# Polar metabolites detected in FACS-sorted mouse bone marrow CD34- hematopoietic stem cells

Hematopoietic stem cells (CD34-negative) were sorted by flow cytometry from the bone marrow of C57BL/6 mice directly into cold methanol. The polar fraction was then analysed by hydrophilic-interaction liquid chromatography–mass spectrometry. The cells came from two sorted populations, with high or low NAD(P)H autofluorescence, and these are combined here. The study links mitochondrial fatty acid oxidation in these cells to NADPH supply and cholesterol synthesis.

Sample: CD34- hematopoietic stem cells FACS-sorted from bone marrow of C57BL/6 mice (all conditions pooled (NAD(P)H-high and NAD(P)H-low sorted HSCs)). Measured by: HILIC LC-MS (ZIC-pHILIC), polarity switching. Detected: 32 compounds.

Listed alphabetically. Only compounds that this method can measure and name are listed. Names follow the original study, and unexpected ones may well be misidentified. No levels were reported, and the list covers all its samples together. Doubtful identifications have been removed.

2-Hydroxyglutaric acid
3-Hydroxybutyric acid
Arginine
Asparagine
Aspartic acid
Betaine
CAR 2:0
Choline
Cystine
Glucose
Glutamic acid
Glutamine
Histidine
Lactic acid
Leucine
Lysine
Malic acid
Methionine
Methionine sulfoxide
N-Acetylneuraminic acid
Nicotinamide
Pantothenic acid
Phenylalanine
Proline
Pyroglutamic acid
Serine
Succinic acid
Taurine
Threonine
Tryptophan
Tyrosine
Valine

Most names are amino acids and common central-carbon intermediates, such as lactate, malate, succinate and glucose, together with small cofactor-related compounds such as nicotinamide, pantothenate and choline. Acetylcarnitine and 3-hydroxybutyrate point to fatty acid and ketone-body metabolism, which fits the fatty acid oxidation these cells are reported to use. Only ten to twenty thousand cells went into each extract, and sorting carries sheath fluid into the methanol with them, so a share of the small, ubiquitous metabolites may come from the sorting fluid and not from the cells themselves.